== 9-OxoOTrE ==

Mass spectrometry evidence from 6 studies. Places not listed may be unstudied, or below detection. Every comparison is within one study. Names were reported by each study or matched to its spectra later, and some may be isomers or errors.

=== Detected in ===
  leaf (Arabidopsis thaliana) | 2 studies
  leaf (Arabidopsis thaliana with Botrytis cinerea) | 1 study
  leaf (Arabidopsis thaliana with Pseudomonas syringae) | 1 study
  leaf (Camellia sinensis) | 1 study
  pistil (Clematis) | 1 study
  leaf (Populus deltoides) | 1 study
  phloem (Populus deltoides) | 1 study

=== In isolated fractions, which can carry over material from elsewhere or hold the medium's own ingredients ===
  leaf, nanovesicles (Eruca vesicaria subsp. sativa) | 1 study

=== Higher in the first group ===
  ino80 mutant vs wild type, 12 h after Botrytis cinerea inoculation [leaves of 5-6-week-old Arabidopsis thaliana plants]: 1.8× (n=6)
  P. syringae infection 12 h vs 0 h, Col-0 [rosette leaves of four-week-old Arabidopsis thaliana plants]: 2.4× (n=6)